== Daidzein sulfate ==

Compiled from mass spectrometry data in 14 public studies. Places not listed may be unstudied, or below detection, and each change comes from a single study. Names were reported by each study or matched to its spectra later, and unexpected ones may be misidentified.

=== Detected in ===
  blood serum (Mus musculus); 4 studies
  blood plasma (Homo sapiens); 2 studies
  urine (Homo sapiens); 1 study
  patient-derived xenograft tumor (Homo sapiens with Mus musculus); 1 study
  blood plasma (Mus musculus); 1 study
  fetal serum (Mus musculus); 1 study
  liver (Mus musculus); 1 study
  blood serum (Rattus norvegicus); 1 study
  blood serum (Sus scrofa); 1 study

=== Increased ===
  high-fat diet vs standard diet, wild type — blood serum of adult male C57BL/6J mice — quantified only in WT high-fat diet (n=4)
  high-fat diet vs standard diet, NQO1 transgenic — blood serum of adult male C57BL/6J mice — quantified only in NQO1-Tg high-fat diet (n=5)
  antibiotic treatment vs untreated — feces of female C57BL/6J mice — quantified only in antibiotics (n=8)

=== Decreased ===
  calorie restriction (fasted overnight) vs ad libitum feeding (not fasted) — blood serum of 87-week-old female C57BL/6J mice — 21x (n=8)
  calorie restriction in two meals (fasted overnight) vs ad libitum feeding (not fasted) — blood serum of 87-week-old female C57BL/6J mice — 23x (n=8)
  4 h time-restricted feeding (fasted overnight) vs ad libitum feeding (not fasted) — blood serum of 87-week-old female C57BL/6J mice — 6.9x (n=7)
  8 h time-restricted feeding (fasted overnight) vs ad libitum feeding (not fasted) — blood serum of 87-week-old female C57BL/6J mice — 20x (n=7)